Hex2Cer 18:1;O2/18:0

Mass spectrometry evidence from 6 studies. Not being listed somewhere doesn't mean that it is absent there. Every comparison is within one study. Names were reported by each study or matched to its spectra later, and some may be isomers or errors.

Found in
• colorectal tumor (Homo sapiens) — 1 study
• N/TERT-1 cells (Homo sapiens) — 1 study
• blood serum (Homo sapiens) — 1 study
• OVCAR-8 cells (Homo sapiens) — 1 study
• EO771 cells (Mus musculus) — 1 study
• skin wound (Mus musculus) — 1 study